## Diacylglycerol species in hepatocyte lipid droplets from fed wild-type mice

Hepatocytes from chow-fed male C57BL/6 mice were isolated by collagenase perfusion, and their lipid droplets were purified by double flotation ultracentrifugation. Diacylglycerol (DG) species were measured in the lipid extracts by reversed-phase LC-MS in positive ion mode. Each species is named by total carbons and double bonds in its two acyl chains. DG is both a precursor and a breakdown product of the triacylglycerol stored in the droplet core.

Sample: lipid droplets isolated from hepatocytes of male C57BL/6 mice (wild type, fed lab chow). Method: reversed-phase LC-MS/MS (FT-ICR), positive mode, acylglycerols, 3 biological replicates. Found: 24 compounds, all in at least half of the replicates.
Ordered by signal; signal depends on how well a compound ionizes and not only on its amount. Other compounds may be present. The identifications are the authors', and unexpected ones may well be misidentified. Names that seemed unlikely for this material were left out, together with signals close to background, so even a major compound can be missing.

compound	detected in
DG 36:3	3/3
DG 34:2	3/3
DG 36:2	3/3
DG 34:1	3/3
DG 36:4	3/3
DG 38:4	3/3
DG 38:6	3/3
DG 38:5	3/3
DG 40:7	3/3
DG 38:3	3/3
DG 34:3	3/3
DG 40:4	3/3
DG 36:1	3/3
DG 40:8	3/3
DG 40:6	3/3
DG 38:2	3/3
DG 36:5	3/3
DG 32:1	3/3
DG 34:0	3/3
DG 32:2	3/3
DG 38:7	3/3
DG 40:5	2/3
DG 38:1	3/3
DG 34:4	3/3

Species with 34 or 36 carbons and one to three double bonds account for most of the signal, led by DG 36:3, DG 34:2, DG 36:2 and DG 34:1. Polyunsaturated species with 38 or 40 carbons are present but less prominent.